**BMP 18:2_22:6**

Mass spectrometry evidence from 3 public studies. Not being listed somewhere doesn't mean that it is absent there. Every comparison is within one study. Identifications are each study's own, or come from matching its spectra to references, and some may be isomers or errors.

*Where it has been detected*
group 2 innate lymphoid cells (Mus musculus) | 1 study
liver (Mus musculus) | 1 study
liver (Sus scrofa) | 1 study